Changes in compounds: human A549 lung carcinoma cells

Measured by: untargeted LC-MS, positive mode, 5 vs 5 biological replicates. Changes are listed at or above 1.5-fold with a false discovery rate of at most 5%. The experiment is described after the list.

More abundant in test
{"Metabolite": "SM 18:1;O2/24:0", "Fold change": "4.8×"}
{"Metabolite": "AMP", "Fold change": "2.9×"}
{"Metabolite": "CAR 18:0", "Fold change": "2.9×"}
{"Metabolite": "CAR 3:0", "Fold change": "2.6×"}
{"Metabolite": "Glycerophosphocholine", "Fold change": "2.1×"}
{"Metabolite": "CAR 4:0", "Fold change": "2×"}
{"Metabolite": "5'-Methylthioadenosine", "Fold change": "1.9×"}
{"Metabolite": "ADP-ribose", "Fold change": "1.7×"}
{"Metabolite": "Glycerophosphoethanolamine", "Fold change": "1.7×"}
{"Metabolite": "SM 18:1;O2/24:1", "Fold change": "1.7×"}

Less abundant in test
{"Compound": "ADMA", "Fold change": "3.1×"}
{"Compound": "PC 16:1_16:1", "Fold change": "3.1×"}
{"Compound": "CAR 18:2", "Fold change": "2.7×"}
{"Compound": "Leu-Leu", "Fold change": "2.4×"}
{"Compound": "LPC P-18:0", "Fold change": "2.4×"}
{"Compound": "Phenylalanine", "Fold change": "2×"}
{"Compound": "Alanine", "Fold change": "2×"}
{"Compound": "Guanine", "Fold change": "2×"}
{"Compound": "Methionine", "Fold change": "1.9×"}
{"Compound": "PC 16:0_18:2", "Fold change": "1.9×"}
{"Compound": "CAR 18:1", "Fold change": "1.9×"}
{"Compound": "Leu-Val", "Fold change": "1.8×"}
{"Compound": "LPC 18:1", "Fold change": "1.8×"}
{"Compound": "LPC O-16:0", "Fold change": "1.7×"}
{"Compound": "Methionine sulfoxide", "Fold change": "1.6×"}
{"Compound": "Tyrosine", "Fold change": "1.6×"}
{"Compound": "Arg-Ala", "Fold change": "1.6×"}

The comparison: Newcastle disease virus infection (MOI 3, 24 h) vs mock. Human A549 lung adenocarcinoma cells were infected with Newcastle disease virus strain Herts/33 at a multiplicity of infection of 3, or mock-infected, and collected 24 hours later. Newcastle disease virus is an enveloped avian paramyxovirus that replicates in many human tumour cells and is investigated as an oncolytic virus; it acquires its lipid envelope from host membranes. Lipids and small metabolites were measured by untargeted LC-MS in positive ion mode.

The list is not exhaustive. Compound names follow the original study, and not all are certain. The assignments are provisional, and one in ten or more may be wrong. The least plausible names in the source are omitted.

Phosphatidylcholine-related species fall (PC 16:1_16:1, PC 16:0_18:2, LPC 18:1, LPC P-18:0, LPC O-16:0) while the breakdown products glycerophosphocholine and glycerophosphoethanolamine rise, and the very-long-chain sphingomyelin SM 18:1;O2/24:0 increases nearly fivefold. Short-chain acylcarnitines (CAR 3:0, CAR 4:0) and CAR 18:0 go up whereas unsaturated CAR 18:1 and CAR 18:2 go down, and several amino acids (phenylalanine, alanine, methionine, tyrosine) are lower. At this dose and time, virus-induced cell stress and death may contribute to these shifts.